TG 18:1_32:3

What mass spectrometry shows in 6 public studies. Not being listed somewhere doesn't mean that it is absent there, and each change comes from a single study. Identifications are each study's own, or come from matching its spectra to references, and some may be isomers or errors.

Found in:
• N/TERT-1 cells (Homo sapiens) [1 study]
• blood serum (Homo sapiens) [1 study]
• blood plasma (Homo sapiens) [1 study]
• breast cancer cell lines (Homo sapiens) [1 study]
• EO771 cells (Mus musculus) [1 study]
• blubber (Tursiops truncatus) [1 study]

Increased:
• EDTA blood plasma of adults | 6-month convalescence vs acute COVID-19 | 1.9-fold (n=117)
• mouse EO771 breast cancer cells | palmitoleic acid (5 µM, 2 days) vs DMSO | 15-fold (n=3)